**2-Oxoadipic acid**

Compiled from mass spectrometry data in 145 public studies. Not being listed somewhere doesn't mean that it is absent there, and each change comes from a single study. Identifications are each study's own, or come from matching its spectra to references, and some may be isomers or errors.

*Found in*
blood serum (Mus musculus) [22 studies]
feces (Mus musculus) [17 studies]
liver (Mus musculus) [8 studies]
blood plasma (Mus musculus) [7 studies]
urine (Homo sapiens) [5 studies]
blood plasma (Rattus norvegicus) [4 studies]
blood plasma (Homo sapiens) [3 studies]
feces (Homo sapiens) [3 studies]
cecal contents (Mus musculus) [3 studies]
milk (Bos taurus) [2 studies]
rumen fluid (Bos taurus) [2 studies]
cecal contents (Gallus gallus) [2 studies]
cultured cells (Komagataella phaffii) [2 studies]
colon contents (Mus musculus) [2 studies]
intestinal contents (Mus musculus) [2 studies]
blood serum (Rattus norvegicus) [2 studies]
abdomen (Apis mellifera) [1 study]
leaf (Arachis hypogaea) [1 study]
cultured cells (Bacteria) [1 study]
whole organism (Bombyx mori) [1 study]
jejunum (Bos grunniens) [1 study]
jejunum (Bos grunniens with Escherichia coli) [1 study]
jejunum (Bos grunniens with Escherichia coli with Pediococcus pentosaceus) [1 study]
liver (Bos taurus) [1 study]
rumen epithelium (Bos taurus) [1 study]
MDBK cells (Bos taurus) [1 study]
blood serum (Bos taurus) [1 study]
cultured cells (Candida albicans) [1 study]
blood serum (Canis lupus familiaris) [1 study]
rectal contents (Capra hircus) [1 study]
feces (Capra hircus) [1 study]
sperm (Crassostrea gigas) [1 study]
oocytes (Crassostrea gigas) [1 study]
root (Cucurbita pepo) [1 study]
hemolymph (Drosophila melanogaster) [1 study]
brain (Eleutheronema tetradactylum) [1 study]
blood plasma (Equus caballus) [1 study]
liver (Gallus gallus) [1 study]
liver (Homo sapiens) [1 study]
colorectal tumor (Homo sapiens) [1 study]
HCT116 cells (Homo sapiens) [1 study]
H1792 cells (Homo sapiens) [1 study]
diabetic foot ulcer (Homo sapiens with Staphylococcus aureus) [1 study]
saliva (Homo sapiens) [1 study]
seminal plasma (Homo sapiens) [1 study]
A549 cells (Homo sapiens) [1 study]
A549 cells (Homo sapiens with Alphainfluenzavirus influenzae) [1 study]
vitreous humor (Homo sapiens) [1 study]
biliary organoids (Homo sapiens) [1 study]
Hep3B cells (Homo sapiens) [1 study]
AGS cells (Homo sapiens with Helicobacter pylori) [1 study]
AGS cells (Homo sapiens with Helicobacter pylori with Latilactobacillus sakei) [1 study]
AGS cells (Homo sapiens) [1 study]
HEK293T cells (Homo sapiens) [1 study]
MDA-MB-231 cells (Homo sapiens) [1 study]
colorectum (Homo sapiens) [1 study]
HepG2 cells (Homo sapiens) [1 study]
seed (Medicago truncatula) [1 study]
bone marrow-derived dendritic cells (Mus musculus) [1 study]
heart left ventricle (Mus musculus) [1 study]
feces (Mus musculus with Rhizopus microsporus) [1 study]
gastrocnemius muscle (Mus musculus) [1 study]
intestine (Mus musculus) [1 study]
visceral white adipose tissue (Mus musculus) [1 study]
fetal serum (Mus musculus) [1 study]
quadriceps muscle (Mus musculus) [1 study]
colonic contents (Ovis aries) [1 study]
gill (Penaeus vannamei) [1 study]
cecal contents (Rattus norvegicus) [1 study]
liver (Rattus norvegicus) [1 study]
esophagus (Rattus norvegicus) [1 study]
urine (Rattus norvegicus) [1 study]
cultured cells (Saccharomyces cerevisiae) [1 study]
gill (Scapharca subcrenata) [1 study]
cultured cells (Streptomyces clavuligerus) [1 study]
blood serum (Sus scrofa) [1 study]
feces (Taeniopygia guttata) [1 study]
anther (Triticum aestivum with Fusarium graminearum) [1 study]
leaf (Zea mays) [1 study]
grassland soil (microbial community) [1 study]
plastisphere (microbial community) [1 study]
compost (microbial community with Agaricus bisporus) [1 study]

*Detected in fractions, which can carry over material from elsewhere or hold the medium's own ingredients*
Caco-2 cells, culture medium (Homo sapiens) [1 study]
cultured cells, culture medium (Rhizopus microsporus) [1 study]

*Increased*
spontaneously hypertensive rats vs Wistar-Kyoto rats, in blood plasma of 40-week-old rats: 2.1× (n=6)
intratracheal LPS (8 h) vs saline, in serum of male C57BL/6 mice: 2.9× (n=5)
calorie restriction in two meals (fasted overnight) vs ad libitum feeding (not fasted), in blood serum of 87-week-old female C57BL/6J mice: 2.2× (n=8)
Sphingomonas paucimobilis-conditioned vs uninoculated LB medium, in LB broth culture supernatant for Sphingomonas paucimobilis: 1.6× (n=3)
inflammatory bowel disease vs healthy controls, in human feces: 4.8× (n=43)
antibiotic treatment vs untreated, in feces of female C57BL/6J mice: 1.5× (n=8)

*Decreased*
adenine-induced chronic kidney disease (0.2% adenine diet, 6 weeks) vs normal diet, in blood plasma of adult female C57BL/6 mice: 3.8× (n=6)
high-dose Artemisia argyi aqueous extract pretreatment vs none, both given intratracheal LPS, in serum of male C57BL/6 mice: 4.1× (n=5)
Charles River (hyperparasitemia-susceptible) vs Jackson (resistant) vendor mice, in blood serum of 7-week-old female C57BL/6 mice: 3.6× (n=6)
Envigo (hyperparasitemia-susceptible) vs Jackson (resistant) vendor mice, in blood serum of 7-week-old female C57BL/6 mice: 3× (n=6)
creatine transporter knockout vs wild type, both LPS-stimulated in complete medium, in LPS-stimulated bone marrow-derived dendritic cells of mice: 3.5× (n=3)
sulfasalazine 500 mg/kg vs vehicle, both with 3% DSS colitis, in feces of male BALB/c mice: 5.3× (n=8)
30% cellulose fiber diet vs regular diet, in liver of young male C57BL/6J mice: 2.2× (n=5)
intermittent fasting vs control, in liver tissue of mice with MAFLD-associated hepatocellular carcinoma: 2.8× (n=5)
200 mM NaCl vs water (1 day), in roots of Cucurbita pepo cv. Xinhu 105 seedlings: 1.9× (n=3)
lactating cows vs growing heifers, normal period, in rumen fluid of lactating Holstein cows vs rumen fluid of Holstein growing heifers: 2.1× (n=6)